Metabolites of ripe wild-type 'Benihoppe' strawberry fruit, positive-ion LC-MS

Full red fruit of the cultivated strawberry Fragaria x ananassa 'Benihoppe' served as the wild-type reference in a study of the CHG DNA methyltransferase FaCMT3. The extracts were profiled by reverse-phase UPLC-QTOF mass spectrometry in positive-ion mode, and the annotated metabolites were ranked by signal.

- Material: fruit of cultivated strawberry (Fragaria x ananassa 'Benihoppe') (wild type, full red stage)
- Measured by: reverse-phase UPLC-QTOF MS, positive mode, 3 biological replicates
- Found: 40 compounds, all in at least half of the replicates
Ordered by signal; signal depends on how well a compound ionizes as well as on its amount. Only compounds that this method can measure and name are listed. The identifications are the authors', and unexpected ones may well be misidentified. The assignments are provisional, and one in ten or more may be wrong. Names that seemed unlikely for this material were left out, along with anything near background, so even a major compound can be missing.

Rank	Name
1	Sucrose
2	LPC 18:3
3	Fructose
4	Adenosine
5	Choline
6	Nicotinamide
7	Trigonelline
8	Tiliroside
9	1-Aminocyclopropanecarboxylic acid
10	Arginine
11	gamma-Dodecalactone
12	S-Adenosylmethionine
13	Leucine
14	LPC 18:0
15	Pipecolic acid
16	Coumaric acid O-glucoside
17	Pantothenic acid
18	Cytidine
19	Glycerophosphocholine
20	Histidine
21	MG 18:1
22	LPE 16:0
23	Methionine
24	Aspartic acid
25	Tyrosine
26	Pyridoxine
27	5'-Methylthioadenosine
28	Epicatechin
29	Ursolic acid
30	LPE 18:3
31	Phosphocholine
32	12-Hydroxyjasmonic acid
33	Proline
34	Riboflavin
35	Rhamnose
36	Deoxyadenosine
37	Naringenin
38	Brevifolincarboxylic acid
39	Lutein
40	AMP

Sucrose and fructose rank high, alongside the lysophospholipid LPC 18:3, adenosine, choline, nicotinamide and trigonelline. The ethylene precursor 1-aminocyclopropanecarboxylic acid and the fruity aroma lactone gamma-dodecalactone are also detected.